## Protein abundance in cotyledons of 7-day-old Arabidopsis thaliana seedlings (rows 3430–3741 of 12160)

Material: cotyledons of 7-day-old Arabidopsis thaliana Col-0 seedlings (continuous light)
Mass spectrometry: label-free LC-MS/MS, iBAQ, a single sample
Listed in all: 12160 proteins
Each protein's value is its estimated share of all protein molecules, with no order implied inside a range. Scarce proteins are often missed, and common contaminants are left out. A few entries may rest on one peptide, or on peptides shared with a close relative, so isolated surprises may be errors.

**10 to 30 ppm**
Homoarginine-6-hydroxylase 2-ODD-C23.1 (2ODDC23.1); 4-coumarate--CoA ligase-like 9 (4CLL9); ADP,ATP carrier protein 2, chloroplastic (AATP2); Protein ABC transporter 1, mitochondrial (ABC1); ABC transporter B family member 2 (ABCB2); ABC transporter B family member 26, chloroplastic (ABCB26); ABC transporter B family member 29, chloroplastic (ABCB29); Acyl carrier protein 3, chloroplastic (ACP3).
ADP-ribosylation factor GTPase-activating protein AGD7 (AGD7); Probable ADP-ribosylation factor GTPase-activating protein AGD8 (AGD8); Protein argonaute 4 (AGO4); Rac-like GTP-binding protein ARAC6 (ARAC6); Acireductone dioxygenase 4 (ARD4); ARO2; Putative polyphosphoinositide binding protein (At1g01630); UBA domain-containing protein (At1g04850).
Uncharacterized TPR repeat-containing protein At1g05150 (At1g05150); (thale cress) hypothetical protein (At1g05270); Zinc finger CCCH domain-containing protein 4 (At1g07360); Multiple inositol polyphosphate phosphatase 1 (At1g09870); Glucan endo-1,3-beta-glucosidase 1 (At1g11820); CAAX amino terminal protease family protein (At1g14270); Probable splicing factor 3A subunit 1 (At1g14650); Uncharacterized protein (At1g22630).
Peptidyl-prolyl cis-trans isomerase (At1g26550); (thale cress) hypothetical protein (At1g28680); ATP-dependent protease La (LON) domain protein (At1g35340); Putative DNA-binding protein At1g48610 (At1g48610); (thale cress) hypothetical protein (At1g49740); DCC family protein At1g52590, chloroplastic (At1g52590); Probable LRR receptor-like serine/threonine-protein kinase At1g53430 (At1g53430); 1-acyl-sn-glycerol-3-phosphate acyltransferase (At1g64355).
Arginine--tRNA ligase, cytoplasmic (At1g66530); Putative F-box protein At1g67390 (At1g67390); cAMP-regulated phosphoprotein 19-related protein (At1g69510); Translation initiation factor eIF2B subunit alpha (At1g72340); P-loop containing nucleoside triphosphate hydrolases superfamily protein (At1g73170); (thale cress) hypothetical protein (At1g76870); Acetyltransferase At1g77540 (At1g77540); Pollen Ole e 1 allergen and extensin family protein (At1g78040).
Coatomer subunit beta'-1 (At1g79990); AT2G01190 protein (At2g01190); NAD(P)-binding Rossmann-fold superfamily protein (At2g02400); 60S ribosomal export protein NMD3 (At2g03820); Glucose-inhibited division family A protein (At2g13440); AT2G20930 protein (At2g20930); At2g21860/F7D8.18 (At2g21860); 5'-deoxynucleotidase (At2g23820).
Probable inactive receptor kinase At2g26730 (At2g26730); Hydroxyacylglutathione hydrolase 2, mitochondrial (At2g31350); Uncharacterized protein At2g32640 (At2g32640); CRL2 (At2g33600); Expressed protein (At2g36885); NAD(P)-binding Rossmann-fold superfamily protein (At2g37540); Nucleusenvelope protein (At2g43630); AT3g03330/T21P5_25 (At3g03330).
(thale cress) hypothetical protein (At3g07640); AT3g08780/F17O14_25 (At3g08780); Nuclear transport factor 2 (NTF2) family protein (At3g09250); 2-C-methyl-D-erythritol 4-phosphate cytidylyltransferase (At3g13410); (thale cress) hypothetical protein (At3g15290); At3g17770 (At3g17770); EMB1865 (At3g18390); Uncharacterized protein At3g18940 (At3g18940).
LYR motif-containing protein At3g19508 (At3g19508); Ribosomal L18p/L5e family protein (At3g20230); Pyridoxamine 5'-phosphate oxidase family protein (At3g21140); Senescence/dehydration-associated protein-like protein (At3g21600); Uncharacterized protein At3g23325 (At3g23325); AT3g24190/MUJ8_17 (At3g24190); AT3G24200; GDSL esterase/lipase At3g48460 (At3g48460).
At3g50390 (At3g50390); (thale cress) hypothetical protein (At3g51510); beta-galactosidase (At3g54440); AT3G56430; Integral membrane HRF1 family protein (At3g59500); AT3G61540; Metal ion-binding protein (At3g62010); Probable pre-mRNA-splicing factor ATP-dependent RNA helicase DEAH2 (At3g62310).
AT3G62840; Signal peptidase complex subunit 2 (At4g04200); At4g08240 (At4g08240); Coatomer subunit zeta-3 (At4g08520); Molybdopterin synthase sulfur carrier subunit (At4g10100); GPN-loop GTPase 3 (At4g12790); Uncharacterized protein At4g13550 (At4g13550); Probable methyltransferase PMT3 (At4g14360).
At4g15770 (At4g15770); Uncharacterized protein (At4g16180); Probable enoyl-CoA hydratase 2, mitochondrial (At4g16800); Berberine bridge enzyme-like 21 (At4g20840); Cytochrome-c oxidase/ electron carrier (At4g21105); AT4G22720; Manganese-dependent ADP-ribose/CDP-alcohol diphosphatase (At4g24730); KH domain-containing protein At4g26480 (At4g26480).
(thale cress) hypothetical protein (At4g27450); 26S proteasome regulatory particle chain RPT6-like protein (At4g27680); Probable protein phosphatase 2C 58 (At4g28400); Xaa-Pro dipeptidase (At4g29490); At4g29690 (At4g29690); Glucan endo-1,3-beta-glucosidase 5 (At4g31140); S-adenosyl-L-methionine-dependent methyltransferases superfamily protein (At4g33110); Probable carbohydrate esterase At4g34215 (At4g34215).
Probable ribosome-binding factor A, chloroplastic (At4g34730); AT4G36420; PI-PLC X domain-containing protein At5g67130 (At4g36945); Tetratricopeptide SHNi-TPR domain-containing protein (At4g37210); SAP domain-containing protein (At4g39680); Trafficking protein particle complex subunit (At5g02280); HXXXD-type acyl-transferase family protein (At5g02890); AT5G05520.
Calnexin homolog 2 (At5g07340); HXXXD-type acyl-transferase family protein (At5g07860); Probable gamma-secretase subunit PEN-2 (At5g09310); Octicosapeptide/Phox/Bem1p family protein (At5g09620); AT5G10700; ER membrane protein complex subunit 4 (At5g10780); Acyl-CoA N-acyltransferases (NAT) superfamily protein (At5g11340); AT5G11720.
At5g13560 (At5g13560); GDSL esterase/lipase At5g14450 (At5g14450); AT5G14540 protein (At5g14540); Uncharacterized protein At5g15610 (At5g15610); glucan endo-1,3-beta-D-glucosidase (At5g15870); Carbon-sulfur lyase (At5g16940); Thermosome subunit gamma (At5g19540); Zn-dependent exopeptidases superfamily protein (At5g20660).
At5g24260 (At5g24260); FHA domain-containing protein (At5g38840); AT5G40490; BRISC and BRCA1-A complex member 2 (At5g42470); AT5G42760; (thale cress) hypothetical protein (At5g58640); Signal recognition particle subunit SRP68 (At5g61970); Probable methyltransferase PMT26 (At5g64030).
(thale cress) hypothetical protein (At5g64400); starch synthase (At5g65685); HXXXD-type acyl-transferase family protein (At5g67150); Autophagy-related protein 3 (ATG3); Homeobox-leucine zipper protein ATHB-9 (ATHB-9); Chaperone protein dnaJ 15 (ATJ15); Defensin-like protein 196 (ATTI4); Beta-amylase 1, chloroplastic (BAM1).
Bifunctional nuclease 1 (BBD1); Protein BONZAI 2 (BON2); GTP-binding protein BRASSINAZOLE INSENSITIVE PALE GREEN 2, chloroplastic (BPG2); Serine/threonine-protein kinase BSK7 (BSK7); Probable cinnamyl alcohol dehydrogenase 1 (CAD1); Protein CANDIDATE G-PROTEIN COUPLED RECEPTOR 7 (CAND7); Protein COFACTOR ASSEMBLY OF COMPLEX C SUBUNIT B CCB2, chloroplastic (CCB2); Protein CONSERVED IN THE GREEN LINEAGE AND DIATOMS 27, chloroplastic (CGLD27).
Casein kinase 1-like protein 2 (CKL2); CLP protease regulatory subunit CLPX1, mitochondrial (CLPX1); Coronatine-insensitive protein 1 (COI1); Calcium-dependent protein kinase 5 (CPK5); Cleavage and polyadenylation specificity factor subunit 3-I (CPSF73-I); Cryptochrome-1 (CRY1); COP9 signalosome complex subunit 6a (CSN6A); Amine oxidase [copper-containing] alpha 2, peroxisomal (CuAOalpha2).
Transmembrane emp24 domain-containing protein p24delta4 (CYB); Cytochrome P450 71A22 (CYP71A22); Cytochrome P450 71B6 (CYP71B6); Cytochrome P450 89A2 (CYP89A2); DEK domain-containing chromatin-associated protein 4 (DEK4); Trihelix transcription factor DF1 (DF1); Diacylglycerol kinase 3 (DGK3); 4-hydroxy-tetrahydrodipicolinate synthase 1, chloroplastic (DHDPS1).
Dirigent protein 13 (DIR13); Dynamin-related protein 3B (DRP3B); Phenylacetaldehyde synthase (ELI5); Auxin-binding protein 1 (ERABP1); Eukaryotic peptide chain release factor subunit 1-3 (ERF1-3); Expansin-like B1 (EXLB1); Exocyst complex component EXO70A1 (EXO70A1); Exocyst complex component EXO84B (EXO84B).
Expansin-A3 (EXPA3); Expansin-A8 (EXPA8); Naringenin,2-oxoglutarate 3-dioxygenase (F3H); CAAX prenyl protease 1 homolog (FACE1); Folylpolyglutamate synthase (FPGS2); Alpha-L-fucosidase 3 (FXG1); Glucose-6-phosphate 1-dehydrogenase 6, cytoplasmic (G6PD6); Glyceraldehyde-3-phosphate dehydrogenase GAPCP1, chloroplastic (GAPCP1).
Polygalacturonate 4-alpha-galacturonosyltransferase (GAUT1); G-box-binding factor 1 (GBF1); Small ribosomal subunit protein mS75 (GCD1); GLABROUS1 enhancer-binding protein-like (GEBPL); Chaperone protein dnaJ GFA2, mitochondrial (GFA2); Geranylgeranyl pyrophosphate synthase 9, chloroplastic (GGPPS9); Alpha-mannosidase 2 (GMII); Glucosamine 6-phosphate N-acetyltransferase (GNA1).
GCN5-related N-acetyltransferase 5, chloroplastic (GNAT5); Glycine-rich protein 3 (GRP3); Histone acetyltransferase type B catalytic subunit (HAG2); Imidazoleglycerol-phosphate dehydratase 2, chloroplastic (HISN5B); HON4; HON5; Heat shock factor-binding protein (HSBP); 22.0 kDa heat shock protein (HSP22.0).
Protein HEAT STRESS TOLERANT DWD 1 (HTD1); Immune-associated nucleotide-binding protein 9 (IAN9); Protein Iojap, chloroplastic (IJ); Importin subunit alpha-4 (IMPA4); Isopentenyl-diphosphate Delta-isomerase II, chloroplastic (IPP2); Protein IQ-DOMAIN 2 (IQD2); Isoamylase 2, chloroplastic (ISA2); Jacalin-related lectin 4 (JAL4).
Long chain acyl-CoA synthetase 7, peroxisomal (LACS7); Lon protease homolog 2, peroxisomal (LON2); LRS1; Sm-like protein LSM7 (LSM7); Sm-like protein LSM8 (LSM8); Non-specific lipid transfer protein GPI-anchored 13 (LTPG13); LysM domain-containing GPI-anchored protein 2 (LYM2); Mannan endo-1,4-beta-mannosidase 2 (MAN2).
Pentatricopeptide repeat-containing protein At3g53700, chloroplastic (MEE40); Elongation factor G-2, mitochondrial (MEFG2); 2-phytyl-1,4-beta-naphthoquinone methyltransferase, chloroplastic (MENG); Serine/threonine-protein kinase MHK (MHK); MA3 DOMAIN-CONTAINING TRANSLATION REGULATORY FACTOR 1 (MRF1); Mechanosensitive ion channel protein 1, mitochondrial (MSL1); DExH-box ATP-dependent RNA helicase DExH9 (MTR4); Aspartic proteinase NANA, chloroplast (NANA).
External alternative NAD(P)H-ubiquinone oxidoreductase B1, mitochondrial (NDB1); NAD(P)H-quinone oxidoreductase subunit L, chloroplastic (ndhL); DNA-directed RNA polymerases II and IV subunit 5A (NRPB5A); Nudix hydrolase 19, chloroplastic (NUDT19); Nudix hydrolase 20, chloroplastic (NUDT20); Nuclear pore complex protein NUP62 (NUP62); Nuclear pore complex protein NUP98A (NUP98A); GTP-binding protein OBGC, chloroplastic (OBGL).
Outer envelope pore protein 21A, chloroplastic (OEP21A); Outer envelope pore protein 24A, chloroplastic (OEP24A); Oxysterol-binding protein-related protein 3B (ORP3B); Prolyl 4-hydroxylase 2 (P4H2); Polyadenylate-binding protein 5 (PAB5); Protein PAM68, chloroplastic (PAM68); Patellin-6 (PATL6); Protein PLANT CADMIUM RESISTANCE 10 (PCR10).
PLASMODESMATA CALLOSE-BINDING PROTEIN 4 (PDCB4); Protein disulfide-isomerase 5-1 (PDIL5-1); Ethanolamine-phosphate cytidylyltransferase (PECT1); RNA-binding KH domain-containing protein PEPPER (PEP); ATP-dependent 6-phosphofructokinase 7 (PFK7); D-3-phosphoglycerate dehydrogenase 2, chloroplastic (PGDH2); Ascorbate transporter, chloroplastic (PHT4;4); Aquaporin PIP2-3 (PIP2-3).
Phenolic glucoside malonyltransferase 1 (PMAT1); Protein arginine N-methyltransferase PRMT10 (PRMT10); PTAC3; Phosphatidylinositol 3,4,5-trisphosphate 3-phosphatase and protein-tyrosine-phosphatase PTEN2A (PTEN2A); PTI1-like tyrosine-protein kinase 1 (PTI11); Probable ubiquitin conjugation factor E4 (PUB1); Paraxanthine methyltransferase 1 (PXMT1); GPN-loop GTPase QQT2 (QQT2).
Probable pectin methyltransferase QUA3 (QUA3); Ras-related protein RABG3b (RABG3B); Probable ubiquitin receptor RAD23a (RAD23A); Rapid alkalinization factor 23 (RALF23); DEAD-box ATP-dependent RNA helicase 21 (RH21); DEAD-box ATP-dependent RNA helicase 26 (RH26); DEAD-box ATP-dependent RNA helicase 53, mitochondrial (RH53); Probable inactive receptor kinase RLK902 (RLK902).
Large ribosomal subunit protein uL1y (RPL10AB); Probable ribosome biogenesis protein RLP24 (RPL24C); 26S proteasome non-ATPase regulatory subunit 2 homolog B (RPN1B); Large ribosomal subunit protein uL10x (RPP0C); Small ribosomal subunit protein uS19m (RPS19); Small ribosomal subunit protein uS7y (RPS5B); Reticulon-like protein B5 (RTNLB5); Importin beta-like SAD2 (SAD2).
Protein SAR DEFICIENT 4 (SARD4); Subtilisin-like protease SBT1.3 (SBT1.3); Serine/arginine-rich SC35-like splicing factor SCL30A (SCL30A); Exocyst complex component SEC10a (SEC10a); Exocyst complex component SEC15B (SEC15B); Protein transport protein SEC24 C (SEC24C); Exocyst complex component SEC5A (SEC5A); Protein SIEVE ELEMENT OCCLUSION B (SEOB).
SH3 domain-containing protein 1 (SH3P1); SH3 domain-containing protein 3 (SH3P3); SMB; Serine/threonine-protein kinase STY17 (STY17); Small ubiquitin-related modifier 2 (SUMO2); Mitochondrial import inner membrane translocase subunit TIM50 (TIM50); TOM1-like protein 9 (TOL9); Mitochondrial import receptor subunit TOM20-3 (TOM20-3).
Tobamovirus multiplication protein 2A (TOM2A); Serine/threonine-protein phosphatase PP1 isozyme 1 (TOPP1); Serine/threonine-protein phosphatase PP1 isozyme 3 (TOPP3); TPR3; Multifunctional methyltransferase subunit TRM112 homolog B (TRM112B); Tubulin beta-1 chain (TUBB1); Tubulin beta-8 chain (TUBB8); Tubulin gamma-1 chain (TUBG1).
Splicing factor U2af small subunit B (U2AF35B); UBP1-associated protein 2A (UBA2A); Ubiquitin-conjugating enzyme E2 variant 1A (UEV1A); UDP-glucose 4-epimerase 4 (UGE4); UDP-glycosyltransferase 71C5 (UGT71C5); UDP-glycosyltransferase 76C5 (UGT76C5); Uridine kinase-like protein 4 (UKL4); E3 ubiquitin-protein ligase UPL2 (UPL2).
Uridine nucleosidase 1 (URH1); Probable uridine nucleosidase 2 (URH2); Inositol hexakisphosphate and diphosphoinositol-pentakisphosphate kinase VIP2 (VIP2); Vacuolar protein sorting-associated protein 32 homolog 2 (VPS32.2); Tocopherol O-methyltransferase, chloroplastic (VTE4); LIM domain-containing protein WLIM2b (WLIM2B); Myosin-17 (XI-K); Protein EXPORTIN 1A (XPO1).